## Cecal metabolite response to Lactobacillus xujianguonis 06-2 in mice with DSS colitis

Colitis was induced in female C57BL/6N mice with dextran sulfate sodium (DSS), and one group additionally received Lactobacillus xujianguonis strain 06-2, a lactic acid bacterium evaluated as a probiotic. Cecal contents from treated and untreated colitic mice were compared with a targeted MRM metabolite panel. Bile acids secreted by the host are deconjugated and converted to secondary forms by cecal bacteria, so they track the state of the microbiota.

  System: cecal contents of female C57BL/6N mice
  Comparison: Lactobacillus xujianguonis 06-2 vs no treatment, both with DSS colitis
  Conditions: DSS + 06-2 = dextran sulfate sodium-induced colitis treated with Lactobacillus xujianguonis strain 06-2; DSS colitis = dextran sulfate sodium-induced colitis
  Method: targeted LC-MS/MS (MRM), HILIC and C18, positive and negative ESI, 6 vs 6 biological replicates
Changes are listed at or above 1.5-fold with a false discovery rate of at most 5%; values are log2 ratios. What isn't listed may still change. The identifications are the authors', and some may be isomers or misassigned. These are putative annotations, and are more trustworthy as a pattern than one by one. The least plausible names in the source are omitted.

Of 49 compounds tested, 10 were higher and 15 lower in “DSS + 06-2” than in “DSS colitis”.

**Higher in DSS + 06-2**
Metabolite	Log2 ratio	Same direction in
Pterin	+5.7	6/6
Lithocholic acid	+5.0	6/6
Methylsuccinic acid	+2.8	6/6
Glucosamine	+2.1	6/6
Fructose	+1.8	6/6
Arabinose	+1.6	5/6
Pantothenic acid	+1.4	6/6
Galactosamine	+1.3	6/6
Nicotinic acid	+1.2	6/6
Thiamine	+0.9	6/6

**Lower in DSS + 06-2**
Compound	Log2 ratio	Same direction in
Taurocholic acid	-8.0	6/6
CAR 18:2	-7.8	6/6
Glycocholic acid	-7.6	6/6
Tauro-beta-muricholic acid	-5.2	6/6
Glycochenodeoxycholic acid	-3.9	6/6
Taurodeoxycholic acid	-3.6	6/6
7-Dehydrocholic acid	-3.4	6/6
Ursodeoxycholic acid	-3.2	6/6
3-Oxocholic acid	-3.1	6/6
Cholic acid	-3.1	6/6
CAR 18:0	-2.5	6/6
Hyocholic acid	-2.3	6/6
Threonine	-1.3	6/6
Galacturonic acid	-1.3	6/6
Isoleucine	-1.1	6/6

With the strain, taurine- and glycine-conjugated bile acids such as taurocholic, glycocholic and tauro-beta-muricholic acid are strongly lower, while the secondary bile acid lithocholic acid is higher. Fibre-derived sugars such as arabinose and fructose, and the long-chain acylcarnitines, also move in the treated mice, the latter possibly tracking the amount of host material shed from the inflamed mucosa.